**Fecal metabolites of wild versus captive Gansu red deer (Cervus elaphus kansuensis), negative-ion LC-MS**

Feces of Gansu red deer living wild in a nature reserve were compared with those of deer kept on a forest farm and fed by hand all year, both sampled in summer. Captive samples were taken immediately after defecation, whereas wild samples were gathered from the ground soon after the herd had left, judged fresh by colour, moisture and warmth. Small molecules were measured by reversed-phase LC-MS in negative-ion mode; the two groups differ in diet, habitat and gut microbes together.

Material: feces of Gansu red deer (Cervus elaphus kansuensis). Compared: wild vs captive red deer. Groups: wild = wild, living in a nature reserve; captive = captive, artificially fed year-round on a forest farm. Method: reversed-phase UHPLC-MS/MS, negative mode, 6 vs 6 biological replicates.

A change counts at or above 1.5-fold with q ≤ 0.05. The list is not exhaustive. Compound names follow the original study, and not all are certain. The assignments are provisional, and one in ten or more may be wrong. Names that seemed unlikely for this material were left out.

Of 84 compounds compared, 25 were higher and 25 lower in “wild” than in “captive”.

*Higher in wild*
Compound	Factor	q
Glycocholic acid	33×	7e-06
Mannitol	28×	0.0003
9,10-DiHOME	16×	1e-08
Glycodeoxycholic acid	11×	0.0006
13-HOTrE	8×	2e-07
2-Hydroxyphenylacetic acid	6.5×	1e-05
Threonine	5.6×	0.004
Allantoin	5.3×	0.0002
Arachidic acid	4.7×	1e-05
p-Cresol	3.5×	0.0002
Equol	3.3×	8e-06
Arabitol	3.1×	0.0003
FA 20:2	3.1×	0.0004
4-Ethylphenol	2.9×	0.009
3-Methyl-2-oxobutanoic acid	2.6×	0.0002
4-Pyridoxic acid	2.6×	0.0001
7-Ketodeoxycholic acid	2.3×	0.001
Aspartic acid	2×	0.04
FA 20:1	1.9×	0.01
Cholic acid	1.8×	0.02
Trehalose	1.7×	0.04
Lauric acid	1.7×	0.0006
Quinic acid	1.6×	0.01
Methylsuccinic acid	1.6×	0.004
Inositol	1.6×	0.006

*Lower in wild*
Name	Factor	q
Uric acid	17×	6e-05
Heneicosanoic acid	16×	2e-05
LPE 18:2	10×	0.0001
Uridine	8.3×	3e-05
LPC 18:1	6.6×	3e-05
Kynurenic acid	5.6×	0.003
Tiglylglycine	5.5×	0.002
Biotin	4.6×	1e-05
Guanosine	4.1×	0.01
gamma-Glu-Leu	3.8×	0.007
Riboflavin	3.7×	0.0006
2-Hydroxyglutaric acid	3.3×	3e-05
Citric acid	2.8×	0.0001
N-Acetylglutamic acid	2.7×	0.0002
Syringic acid	2.5×	0.002
Hippuric acid	2.2×	0.04
N-Acetylglucosamine	2.2×	0.04
Gly-Pro	2.2×	0.01
Citrulline	2.1×	0.03
2'-Deoxyinosine	2.1×	0.04
N-Acetylvaline	2×	0.002
Suberic acid	1.9×	0.02
Cinnamic acid	1.8×	0.01
Phenylalanine	1.8×	0.002
Xanthosine	1.6×	0.03

Wild deer feces carried much more glycine-conjugated bile acid (glycocholic acid 33.5-fold, glycodeoxycholic acid 11-fold) and the sugar alcohols mannitol and arabitol, whereas uric acid, uridine, guanosine, riboflavin and biotin were lower. Because diet, environment and the way feces were collected all differ between the groups, none of these changes can be assigned to a single cause. Wild samples were picked up after the herd had moved on, so they may not each come from a different animal.